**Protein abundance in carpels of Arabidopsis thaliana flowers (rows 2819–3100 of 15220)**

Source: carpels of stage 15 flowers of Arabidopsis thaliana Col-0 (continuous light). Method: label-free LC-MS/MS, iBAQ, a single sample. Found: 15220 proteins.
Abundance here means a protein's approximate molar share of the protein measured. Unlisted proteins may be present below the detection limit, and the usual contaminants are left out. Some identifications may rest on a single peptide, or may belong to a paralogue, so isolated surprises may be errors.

* At1g02335, Germin-like protein subfamily 2 member 2 [Q9FZ27] | 55 ppm
* At1g31760, DM2 domain-containing protein [AT1G31760] | 55 ppm
* HSP70-16, Heat shock 70 kDa protein 16 [Q9SAB1] | 55 ppm
* At4g40042, Signal peptidase complex subunit 1 [AT4G40042] | 55 ppm
* At3g55140, Pectate lyase [AT3G55140] | 55 ppm
* LTPG21, Non-specific lipid transfer protein GPI-anchored 21 [Q1G2Y5] | 55 ppm
* RFC2, Replication factor C subunit 2 [Q9CAM7] | 55 ppm
* VLN3, Villin-3 [O81645] | 55 ppm
* MORF1, Multiple organellar RNA editing factor 1, mitochondrial [O49429] | 55 ppm
* ABA2, Xanthoxin dehydrogenase [Q9C826] | 55 ppm
* AT4G39960 | 55 ppm
* PSAT2, Phosphoserine aminotransferase 2, chloroplastic [Q9SHP0] | 55 ppm
* rpl23-A, Large ribosomal subunit protein uL23cz/uL23cy [P61845] | 55 ppm
* AT3G24200 | 55 ppm
* UBP1A, Oligouridylate-binding protein 1A [Q9SYG4] | 55 ppm
* P23-2, Co-chaperone protein p23-2 [Q6ID70] | 55 ppm
* MFDX2, Adrenodoxin-like protein 2, mitochondrial [Q8S904] | 55 ppm
* HSP70-15, Heat shock 70 kDa protein 15 [F4HQD4] | 55 ppm
* PRP38, Pre-mRNA-splicing factor 38 [Q8LB54] | 55 ppm
* At1g22510, E3 ubiquitin-protein ligase RNF170 [AT1G22510] | 55 ppm
* RALFL34, Protein RALF-like 34 [Q9FHA6] | 55 ppm
* At5g45170, Haloacid dehalogenase-like hydrolase (HAD) superfamily protein [AT5G45170] | 55 ppm
* At2g43620, Endochitinase At2g43620 [O22841] | 55 ppm
* CCS, Copper chaperone for superoxide dismutase, chloroplastic/cytosolic [Q9LD47] | 55 ppm
* PEX11D, Peroxisomal membrane protein 11D [O80845] | 55 ppm
* At2g20060, Large ribosomal subunit protein uL4m [AT2G20060] | 55 ppm
* TBL40, Protein trichome birefringence-like 40 [Q67XC4] | 55 ppm
* CAS1, Cycloartenol synthase [P38605] | 55 ppm
* At4g23760, CHCH domain-containing protein [AT4G23760] | 55 ppm
* AT3G07750 | 55 ppm
* DBR1, Lariat debranching enzyme [Q94K01] | 55 ppm
* TCP3, Transcription factor TCP3 [Q9MAH8] | 54 ppm
* At1g30070, Calcyclin-binding protein [AT1G30070] | 54 ppm
* At3g57990, Uncharacterized protein [AT3G57990] | 54 ppm
* TIP41L, TIP41-like protein [Q8VXY4] | 54 ppm
* PEP, RNA-binding KH domain-containing protein PEPPER [Q9SZH4] | 54 ppm
* TAF15B, Transcription initiation factor TFIID subunit 15b [Q94KD0] | 54 ppm
* AXS1, UDP-D-apiose/UDP-D-xylose synthase 1 [Q9ZUY6] | 54 ppm
* SVR3, Putative elongation factor TypA-like SVR3, chloroplastic [F4K410] | 54 ppm
* At2g31060, Putative GTP-binding protein [AT2G31060] | 54 ppm
* At5g51830, Probable fructokinase-7 [Q9FLH8] | 54 ppm
* DXS, 1-deoxy-D-xylulose-5-phosphate synthase, chloroplastic [Q38854] | 54 ppm
* WAV2, Alpha/beta hydrolase domain-containing protein WAV2 [Q8RXP6] | 54 ppm
* MTK, Methylthioribose kinase [Q9C6D2] | 54 ppm
* DIT2-1, Dicarboxylate transporter 2.1, chloroplastic [Q9FMF7] | 54 ppm
* At2g17340, Damage-control phosphatase At2g17340 [Q949P3] | 54 ppm
* EFTS, Elongation factor Ts, mitochondrial [Q5XF75] | 54 ppm
* At5g56590, Glucan endo-1,3-beta-glucosidase 13 [Q9FJU9] | 54 ppm
* At2g42310, Uncharacterized protein [AT2G42310] | 54 ppm
* At2g36290, Alpha/beta-Hydrolases superfamily protein [AT2G36290] | 54 ppm
* AL1, PHD finger protein ALFIN-LIKE 1 [Q9FFF5] | 54 ppm
* At5g06360, Ribosome biogenesis protein NSA2 homolog [AT5G06360] | 54 ppm
* UBC28, Ubiquitin-conjugating enzyme E2 28 [Q94F47] | 54 ppm
* ERDJ3A, DnaJ protein ERDJ3A [Q9SR96] | 54 ppm
* RHM3, Trifunctional UDP-glucose 4,6-dehydratase/UDP-4-keto-6-deoxy-D-glucose 3,5-epimerase/UDP-4-keto-L-rhamnose-reductase RHM3 [Q9LH76] | 54 ppm
* AT5G05520 | 54 ppm
* THY-1, Bifunctional dihydrofolate reductase-thymidylate synthase 1 [Q05762] | 54 ppm
* ATARFC1 [AT3G22950] | 54 ppm
* JAL5, Jacalin-related lectin 5 [Q9ZU23] | 54 ppm
* AT5G35430 | 54 ppm
* At1g68300, (thale cress) hypothetical protein [AT1G68300] | 54 ppm
* PIP1-5, Probable aquaporin PIP1-5 [Q8LAA6] | 54 ppm
* At3g26560, Probable pre-mRNA-splicing factor ATP-dependent RNA helicase DEAH5 [Q38953] | 54 ppm
* At5g26717, Membrane lipoprotein [AT5G26717] | 54 ppm
* BUB3.1, Mitotic checkpoint protein BUB3.1 [Q9LJN8] | 54 ppm
* ATR2, NADPH--cytochrome P450 reductase 2 [Q9SUM3] | 54 ppm
* COX6A, Cytochrome c oxidase subunit 6a, mitochondrial [Q9T070] | 54 ppm
* P67, Pentatricopeptide repeat-containing protein At4g16390, chloroplastic [Q8GWE0] | 54 ppm
* At1g18270, Ketose-bisphosphate aldolase class-II family protein [AT1G18270] | 54 ppm
* At3g27230, At3g27230 [AT3G27230] | 54 ppm
* MPC3, Mitochondrial pyruvate carrier 3 [Q8LD38] | 54 ppm
* RAR1, Cysteine and histidine-rich domain-containing protein RAR1 [Q9SE33] | 53 ppm
* SCL33, Serine/arginine-rich SC35-like splicing factor SCL33 [Q9SEU4] | 53 ppm
* ATE1 [AT1G13690] | 53 ppm
* CYP83B1, Cytochrome P450 83B1 [O65782] | 53 ppm
* RABA2A, Ras-related protein RABA2a [O04486] | 53 ppm
* UDP-GALT1, UDP-galactose transporter 1 [Q9C521] | 53 ppm
* AT1G25260 | 53 ppm
* PIP2-5, Probable aquaporin PIP2-5 [Q9SV31] | 53 ppm
* DRT100, DNA damage-repair/toleration protein DRT100 [Q00874] | 53 ppm
* BSK5, Serine/threonine-protein kinase BSK5 [Q9FIL1] | 53 ppm
* At1g79260, Peroxynitrite isomerase Rv2717c [O64527] | 53 ppm
* MCCB, Methylcrotonoyl-CoA carboxylase beta chain, mitochondrial [Q9LDD8] | 53 ppm
* CAND7, Protein CANDIDATE G-PROTEIN COUPLED RECEPTOR 7 [F4JY11] | 53 ppm
* At1g42480, TLR4 regulator/MIR-interacting MSAP protein [AT1G42480] | 53 ppm
* CYSD1, Bifunctional L-3-cyanoalanine synthase/cysteine synthase D1 [Q9S6Z7] | 53 ppm
* RABA1A, Ras-related protein RABA1a [P28185] | 53 ppm
* PHB2, Prohibitin-2, mitochondrial [Q9ZNT7] | 53 ppm
* FER, Receptor-like protein kinase FERONIA [Q9SCZ4] | 53 ppm
* LTP11, Non-specific lipid-transfer protein 11 [Q2V3C1] | 53 ppm
* PAT1, Anthranilate phosphoribosyltransferase, chloroplastic [Q02166] | 53 ppm
* At5g03460, (thale cress) hypothetical protein [AT5G03460] | 53 ppm
* P5CSA, Delta-1-pyrroline-5-carboxylate synthase A [P54887] | 53 ppm
* At1g43690, Uncharacterized protein At1g43690 [AT1G43690] | 53 ppm
* DEGP9, Protease Do-like 9 [Q9FL12] | 53 ppm
* ASA2, Anthranilate synthase alpha subunit 2, chloroplastic [P32069] | 53 ppm
* 4CL1, 4-coumarate--CoA ligase 1 [Q42524] | 53 ppm
* GDPD5, Glycerophosphodiester phosphodiesterase GDPD5 [Q9C907] | 53 ppm
* At1g65020, At1g65020 [AT1G65020] | 53 ppm
* CBSX1, CBS domain-containing protein CBSX1, chloroplastic [O23193] | 53 ppm
* At4g11060, Single-stranded DNA-binding protein, mitochondrial [Q84J78] | 53 ppm
* MSBP2, Membrane steroid-binding protein 2 [Q9M2Z4] | 53 ppm
* At5g49950, Alpha/beta-Hydrolases superfamily protein [AT5G49950] | 53 ppm
* DDL, FHA domain-containing protein DDL [Q8W4D8] | 53 ppm
* NUP54, Nuclear pore complex protein NUP54 [Q8GYF7] | 53 ppm
* At3g08780, AT3g08780/F17O14_25 [AT3G08780] | 53 ppm
* HEME1, Uroporphyrinogen decarboxylase 1, chloroplastic [Q93ZB6] | 53 ppm
* At3g32930, 6,7-dimethyl-8-ribityllumazine synthase [AT3G32930] | 53 ppm
* SRC2, Protein SRC2 homolog [O04023] | 53 ppm
* PER2 [AT1G05250] | 53 ppm
* NIFU1, NifU-like protein 1, chloroplastic [Q93W77] | 53 ppm
* RNJ, Ribonuclease J [Q84W56] | 52 ppm
* NRPB9A, DNA-directed RNA polymerases II, IV and V subunit 9A [Q6NLH0] | 52 ppm
* PAHX, Phytanoyl-CoA dioxygenase [Q9ZVF6] | 52 ppm
* At5g11240, Uncharacterized protein At5g11240 [AT5G11240] | 52 ppm
* At1g11820, Glucan endo-1,3-beta-glucosidase 1 [O65399] | 52 ppm
* At4g17480, Alpha/beta-Hydrolases superfamily protein [AT4G17480] | 52 ppm
* FAD6, Omega-6 fatty acid desaturase, chloroplastic [P46312] | 52 ppm
* AARE, Acylamino-acid-releasing enzyme [Q84LM4] | 52 ppm
* FSD2, Superoxide dismutase [Fe] 2, chloroplastic [Q9LU64] | 52 ppm
* AAP19-1, AP-1 complex subunit sigma-1 [Q8LEZ8] | 52 ppm
* FATA, Oleoyl-acyl carrier protein thioesterase 1, chloroplastic [Q42561] | 52 ppm
* WDR12, Ribosome biogenesis protein WDR12 homolog [Q9LF27] | 52 ppm
* HISN2, Histidine biosynthesis bifunctional protein hisIE, chloroplastic [O82768] | 52 ppm
* GT7, Putative glycosyltransferase 7 [O81007] | 52 ppm
* CALS9, Callose synthase 9 [Q9SFU6] | 52 ppm
* IDH2, Isocitrate dehydrogenase [NAD] regulatory subunit 2, mitochondrial [P93032] | 52 ppm
* At5g01390, J domain-containing protein [AT5G01390] | 52 ppm
* PANK2, Pantothenate kinase 2 [Q8L5Y9] | 52 ppm
* TIC22L, Protein TIC 22-like, chloroplastic [F4J469] | 52 ppm
* MSI5, WD-40 repeat-containing protein MSI5 [Q9SU78] | 52 ppm
* KIN13B, Kinesin-like protein KIN-13B [Q940Y8] | 52 ppm
* MDAR4, Monodehydroascorbate reductase 4, peroxisomal [Q9LK94] | 52 ppm
* rpl32, Large ribosomal subunit protein bL32c [P61847] | 52 ppm
* TKL-2, Transketolase-2, chloroplastic [F4IW47] | 52 ppm
* DEGP1, Protease Do-like 1, chloroplastic [O22609] | 52 ppm
* At5g15320, ATP synthase E chain [AT5G15320] | 52 ppm
* CWINV4, Beta-fructofuranosidase, insoluble isoenzyme CWINV4 [Q8W413] | 52 ppm
* PVA22, Vesicle-associated protein 2-2 [B9DHD7] | 52 ppm
* PFD4, Prefoldin subunit 4 [Q9M4B5] | 52 ppm
* UBC4, Ubiquitin-conjugating enzyme E2 4 [P42748] | 52 ppm
* IF3-4, Translation initiation factor IF3-4, chloroplastic [Q94B52] | 52 ppm
* ZHD5, Zinc-finger homeodomain protein 5 [Q9FRL5] | 52 ppm
* At2g25950, PITH domain protein (DUF1000) [AT2G25950] | 51 ppm
* HISN6A [AT5G10330] | 51 ppm
* GC6, Golgin candidate 6 [B0F9L4] | 51 ppm
* PK, Pyridoxal kinase [Q8W1X2] | 51 ppm
* CBSCBS2, SNF1-related protein kinase regulatory subunit gamma-1-like [Q9CAR3] | 51 ppm
* At1g50920, Nucleolar GTP-binding protein 1 [Q9C6I8] | 51 ppm
* At1g02870, Nucleolar protein 16 [AT1G02870] | 51 ppm
* NTF2, Nuclear transport factor 2 [Q9FME2] | 51 ppm
* At1g53760, (thale cress) hypothetical protein [AT1G53760] | 51 ppm
* At5g09390, OCRE domain-containing protein [AT5G09390] | 51 ppm
* At3g46220, E3 UFM1-protein ligase 1 homolog [Q9LX73] | 51 ppm
* PME1, Pectinesterase 1 [Q43867] | 51 ppm
* OVA1, Methionine--tRNA ligase, chloroplastic/mitochondrial [Q9M2T9] | 51 ppm
* At3g62560, small monomeric GTPase [AT3G62560] | 51 ppm
* CSU1, E3 ubiquitin-protein ligase CSU1 [Q9SY88] | 51 ppm
* STR16, Thiosulfate sulfurtransferase 16, chloroplastic [Q39129] | 51 ppm
* CDKA-1, Cyclin-dependent kinase A-1 [P24100] | 51 ppm
* PLDALPHA2, Phospholipase D alpha 2 [Q9SSQ9] | 51 ppm
* CSN4, COP9 signalosome complex subunit 4 [Q8L5U0] | 51 ppm
* LGALDH, L-galactose dehydrogenase [O81884] | 51 ppm
* MCM7, DNA replication licensing factor MCM7 [P43299] | 51 ppm
* UGT72C1, UDP-glycosyltransferase 72C1 [O23205] | 51 ppm
* At1g14710, (thale cress) hypothetical protein [AT1G14710] | 51 ppm
* At4g34412, At4g34412 [AT4G34412] | 51 ppm
* At2g37230, Large ribosomal subunit protein mL102 (rPPR5) [Q9ZUU3] | 51 ppm
* GTE4, Transcription factor GTE4 [Q9LNC4] | 51 ppm
* NRPB9B, DNA-directed RNA polymerases II, IV and V subunit 9B [Q8L5V0] | 51 ppm
* PP2AB1, Serine/threonine protein phosphatase 2A 55 kDa regulatory subunit B alpha isoform [Q38821] | 51 ppm
* NTRC, NADPH-dependent thioredoxin reductase 3 [O22229] | 51 ppm
* RH46, DEAD-box ATP-dependent RNA helicase 46 [Q9LYJ9] | 51 ppm
* TET7, Tetraspanin-7 [Q9SUD4] | 51 ppm
* AT1G48860 | 51 ppm
* PEX7, Peroxisome biogenesis protein 7 [Q9XF57] | 51 ppm
* DRP2A, Dynamin-2A [Q9SE83] | 51 ppm
* At2g45990, Ribosomal RNA small subunit methyltransferase G [AT2G45990] | 51 ppm
* AT4G29260 | 51 ppm
* At1g02816, Uncharacterized protein [AT1G02816] | 51 ppm
* At4g02480, Uncharacterized protein At4g02480 [AT4G02480] | 51 ppm
* GRF8, 14-3-3-like protein G-BOX factor 14 kappa [P48348] | 51 ppm
* At2g04115, S-protein homolog [AT2G04115] | 51 ppm
* PAP10, Purple acid phosphatase 10 [Q9SIV9] | 51 ppm
* LOX6, Lipoxygenase 6, chloroplastic [Q9CAG3] | 50 ppm
* IF3-2, Translation initiation factor IF3-2, chloroplastic [O82234] | 50 ppm
* FATA2, Oleoyl-acyl carrier protein thioesterase 2, chloroplastic [Q9SV64] | 50 ppm
* At1g30820, CTP synthase [AT1G30820] | 50 ppm
* At2g37990, Ribosome biogenesis regulatory protein homolog [Q9SH88] | 50 ppm
* At1g07470, Uncharacterized protein [AT1G07470] | 50 ppm
* At1g52680, F6D8.10 [AT1G52680] | 50 ppm
* EIF4B3, Eukaryotic translation initiation factor 4B3 [Q9SZP8] | 50 ppm
* TRM9, tRNA (carboxymethyluridine(34)-5-O)-methyltransferase [Q94A09] | 50 ppm
* CDKC-2, Cyclin-dependent kinase C-2 [Q8W4P1] | 50 ppm
* SAC7, Phosphoinositide phosphatase SAC7 [Q9C5G5] | 50 ppm
* EXPA4, Expansin-A4 [O48818] | 50 ppm
* ATJ2, Chaperone protein dnaJ 2 [P42825] | 50 ppm
* FAR3, Fatty acyl-CoA reductase 3 [Q93ZB9] | 50 ppm
* At5g11280, (thale cress) hypothetical protein [AT5G11280] | 50 ppm
* AT5G17440 | 50 ppm
* At1g77540, Acetyltransferase At1g77540 [Q9CAQ2] | 50 ppm
* TIC22, Protein TIC 22, chloroplastic [Q9SZB2] | 50 ppm
* UGT86A2, UDP-glycosyltransferase 86A2 [Q9ZUV0] | 50 ppm
* HEN2, DExH-box ATP-dependent RNA helicase DExH10 [Q9ZVW2] | 50 ppm
* At2g20330, At2g20330/F11A3.12 [AT2G20330] | 50 ppm
* At5g57700, Sialidase domain-containing protein [AT5G57700] | 50 ppm
* AGD8, Probable ADP-ribosylation factor GTPase-activating protein AGD8 [Q8H100] | 50 ppm
* ECHIA, Probable enoyl-CoA hydratase 1, peroxisomal [Q6NL24] | 50 ppm
* At5g67150, HXXXD-type acyl-transferase family protein [AT5G67150] | 50 ppm
* At3g17770, At3g17770 [AT3G17770] | 50 ppm
* At1g67750, Probable pectate lyase 5 [Q9FXD8] | 50 ppm
* CWINV2, Beta-fructofuranosidase, insoluble isoenzyme CWINV2 [Q1PEF8] | 50 ppm
* PECT1, Ethanolamine-phosphate cytidylyltransferase [Q9ZVI9] | 50 ppm
* WDR55, WD repeat-containing protein 55 [O80775] | 50 ppm
* UGD1, UDP-glucose 6-dehydrogenase 1 [Q9FZE1] | 50 ppm
* At4g22050, Peptidase A1 domain-containing protein [AT4G22050] | 49 ppm
* CPK11, Calcium-dependent protein kinase 11 [Q39016] | 49 ppm
* At3g25545, AT3g25550/MWL2_17 [AT3G25545] | 49 ppm
* LRS1 [AT3G05090] | 49 ppm
* CRWN2, Protein CROWDED NUCLEI 2 [Q9SAF6] | 49 ppm
* At3g24065, Plant self-incompatibility protein S1 family [AT3G24065] | 49 ppm
* ATP1, Probable pterin-4-alpha-carbinolamine dehydratase, chloroplastic [Q9LU63] | 49 ppm
* At4g36750, Probable NAD(P)H dehydrogenase (quinone) FQR1-like 2 [O23207] | 49 ppm
* KIN1, Stress-induced protein KIN1 [P18612] | 49 ppm
* SEC10a, Exocyst complex component SEC10a [X5JA13] | 49 ppm
* UXS4, UDP-glucuronic acid decarboxylase 4 [Q8S8T4] | 49 ppm
* SRK2A, Serine/threonine-protein kinase SRK2A [P43291] | 49 ppm
* At5g02540, NAD(P)-binding Rossmann-fold superfamily protein [AT5G02540] | 49 ppm
* EMB514, Protein EMBRYO DEFECTIVE 514 [Q8L557] | 49 ppm
* UBP24, Ubiquitin carboxyl-terminal hydrolase 24 [Q9FPS3] | 49 ppm
* ZDS1, Zeta-carotene desaturase, chloroplastic/chromoplastic [Q38893] | 49 ppm
* At1g32220, Uncharacterized protein At1g32220, chloroplastic [Q9FVR6] | 49 ppm
* LSM6B, Sm-like protein LSM36B [O22823] | 49 ppm
* BCAT6, Branched-chain-amino-acid aminotransferase 6 [Q9LPM9] | 49 ppm
* At3g22220, HAT transposon superfamily [AT3G22220] | 49 ppm
* At3g07640, (thale cress) hypothetical protein [AT3G07640] | 49 ppm
* UGT79B2, UDP-glycosyltransferase 79B2 [Q9T080] | 49 ppm
* At2g44310, (thale cress) hypothetical protein [AT2G44310] | 49 ppm
* At1g01730, T1N6.14 protein [AT1G01730] | 49 ppm
* CDSP32, Thioredoxin-like protein CDSP32, chloroplastic [Q9SGS4] | 49 ppm
* ATG8A, Autophagy-related protein 8a [Q8LEM4] | 49 ppm
* ABCI8, Iron-sulfur cluster assembly SufBD family protein ABCI8, chloroplastic [Q9ZS97] | 49 ppm
* AT2G34510 | 49 ppm
* CINV2, Alkaline/neutral invertase CINV2 [Q67XD9] | 49 ppm
* NANMT1, Nicotinate N-methyltransferase 1 [Q9SCP7] | 49 ppm
* ELF9 [AT5G16260] | 49 ppm
* LIP5, Protein HOMOLOG OF MAMMALIAN LYST-INTERACTING PROTEIN 5 [Q9SZ15] | 49 ppm
* TIC100, Protein TIC 100 [Q8LPR8] | 49 ppm
* ND1, NADH-ubiquinone oxidoreductase chain 1 [P92558] | 49 ppm
* CHL, Chloroplastic lipocalin [Q9STS7] | 49 ppm
* At1g05150, Uncharacterized TPR repeat-containing protein At1g05150 [O23052] | 49 ppm
* PPA5, Soluble inorganic pyrophosphatase 5 [O82597] | 49 ppm
* CYS5, Cysteine proteinase inhibitor 5 [Q41916] | 49 ppm
* MED9, Mediator of RNA polymerase II transcription subunit 9 [Q8RWA2] | 49 ppm
* At5g05210, AT5g05210/K2A11_8 [AT5G05210] | 49 ppm
* OS9, Protein OS-9 homolog [Q8GWH3] | 49 ppm
* NFYC1, Nuclear transcription factor Y subunit C-1 [Q9SMP0] | 49 ppm
* SSL12, Protein STRICTOSIDINE SYNTHASE-LIKE 12 [P94111] | 49 ppm
* At1g07040, 2-oxoadipate dioxygenase/decarboxylase, chloroplastic [Q9LMJ7] | 49 ppm
* At3g52920, Uncharacterized protein At3g52920 [AT3G52920] | 49 ppm
* At3g10570, Putative cytochrome p450 [AT3G10570] | 49 ppm
* PDR2, Probable manganese-transporting ATPase PDR2 [Q9LT02] | 49 ppm
* PDAT1, Phospholipid:diacylglycerol acyltransferase 1 [Q9FNA9] | 48 ppm
* IMK2, Probably inactive leucine-rich repeat receptor-like protein kinase IMK2 [Q9SCT4] | 48 ppm
* At5g24840, tRNA (guanine-N(7)-)-methyltransferase [Q8GXB7] | 48 ppm
* DGK3, Diacylglycerol kinase 3 [Q8VZG1] | 48 ppm
* GER2, Putative GDP-L-fucose synthase 2 [Q9LMU0] | 48 ppm
* At1g71480, Nuclear transport factor 2 (NTF2) family protein [AT1G71480] | 48 ppm
* PUMP5, Mitochondrial uncoupling protein 5 [Q9SJY5] | 48 ppm
* FUC95A, Alpha-L-fucosidase 2 [Q8L7W8] | 48 ppm
* At4g39510, (thale cress) hypothetical protein [AT4G39510] | 48 ppm
* At2g40600, Appr-1-p processing enzyme family protein [AT2G40600] | 48 ppm
* NF-YB11, DNA polymerase II subunit B4 [Q9ZQH2] | 48 ppm
* At1g51730, Ubiquitin-conjugating enzyme family protein [AT1G51730] | 48 ppm
* GB1, Guanine nucleotide-binding protein subunit beta [P49177] | 48 ppm
* At3g53180, Nodulin / glutamate-ammonia ligase-like protein [AT3G53180] | 48 ppm
* KIN2, Stress-induced protein KIN2 [P31169] | 48 ppm
* PTI12, PTI1-like tyrosine-protein kinase 2 [O49339] | 48 ppm
* PEX14, Peroxisomal membrane protein PEX14 [Q9FXT6] | 48 ppm
* CLASP, CLIP-associated protein [Q8RWY6] | 48 ppm
* At5g15910, NAD(P)-binding Rossmann-fold superfamily protein [AT5G15910] | 48 ppm
* At1g75560, CCHC-type domain-containing protein [AT1G75560] | 48 ppm